# Serum metabolites of female C57BL/6 mice on a control diet (negative-mode LC-MS)

Blood serum was taken by cardiac puncture from adult female C57BL/6 mice fed a standard diet for 12 weeks. They were the untreated reference group in a feeding study of spermidine-rich wheat germ extract. Spermidine is a polyamine involved in cell growth, autophagy and oocyte development. Metabolites were profiled by untargeted reverse-phase LC-MS in negative ion mode.

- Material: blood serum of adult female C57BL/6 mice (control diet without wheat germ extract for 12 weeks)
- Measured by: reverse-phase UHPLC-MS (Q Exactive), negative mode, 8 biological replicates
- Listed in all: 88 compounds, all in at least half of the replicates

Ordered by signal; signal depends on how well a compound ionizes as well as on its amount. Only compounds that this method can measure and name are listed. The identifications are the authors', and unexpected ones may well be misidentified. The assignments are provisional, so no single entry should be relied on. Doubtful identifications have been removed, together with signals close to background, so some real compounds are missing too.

1. PC 18:0_18:2
2. Indoxyl sulfate
3. LPC 16:0
4. p-Cresol sulfate
5. Docosahexaenoic acid
6. LPE 22:6
7. LPE 18:0
8. PC 18:0_20:4
9. LPC 18:2
10. Phenol sulfate
11. LPE 16:0
12. PC 18:0_22:6
13. LPC 20:4
14. Tryptophan
15. p-Cresol glucuronide
16. Isocitric acid
17. LPE 18:1
18. 4-Ethylphenyl sulfate
19. 3-Methyl-2-oxovaleric acid
20. LPC 20:5
21. Pantothenic acid
22. 3-Hydroxybutyric acid
23. PE P-18:0/20:4
24. Docosapentaenoic acid
25. 12-HETE
26. 9,10-DiHOME
27. Malic acid
28. Succinic acid
29. LPE P-18:0
30. Hippuric acid
31. LPE 20:5
32. 4-Hydroxyphenylacetic acid sulfate
33. 3-[4-(Sulfooxy)phenyl]propanoic acid
34. LPC 20:3
35. N-Acetyltryptophan
36. Hexadecanedioic acid
37. EPA
38. LPC 17:0
39. LPC 18:3
40. LPE P-18:1
41. N-Acetylleucine
42. Indolelactic acid
43. N-Acetylmethionine
44. 4-Hydroxyphenyllactic acid
45. Phenylalanine
46. Glu-Leu
47. 3-Methyl-2-oxobutanoic acid
48. 9,10,13-TriHOME
49. Glu-Ile
50. LPE 17:0
51. Glu-Tyr
52. Equol 4'-O-glucuronide
53. LPE 18:3
54. PI 18:0_18:2
55. Glutamine
56. Azelaic acid
57. 4-Hydroxyphenylpyruvic acid
58. N-Acetyltyrosine
59. LPE 16:1
60. Glyceric acid
61. Pseudouridine
62. Taurine
63. Gly-Phe
64. LPE 22:4
65. Gluconic acid
66. Histidine
67. 5-Hydroxyindoleacetic acid
68. Cer 18:0;O2/16:0
69. 4-Hydroxybenzoic acid
70. Glu-Val
71. 3-Hydroxybenzoic acid
72. Allantoin
73. Deoxycholic acid
74. Ascorbic acid
75. Citrulline
76. Hydroxyphenylacetylglycine
77. N-Acetylglutamic acid
78. Riboflavin
79. 2-Hydroxyphenylacetic acid
80. Indole-3-acetic acid
81. Threonine
82. N2-Acetylornithine
83. 4-Pyridoxic acid
84. Xanthurenic acid
85. 5-Methyltetrahydrofolic acid
86. Thymidine
87. Biotin
88. Malonic acid

Phosphatidylcholines and lysophospholipids rank near the top, together with several solutes made by gut bacteria and then conjugated by the host: indoxyl sulfate, p-cresol sulfate, phenol sulfate, 4-ethylphenyl sulfate and hippuric acid. Equol glucuronide is also detected; equol is a bacterial product of dietary isoflavones.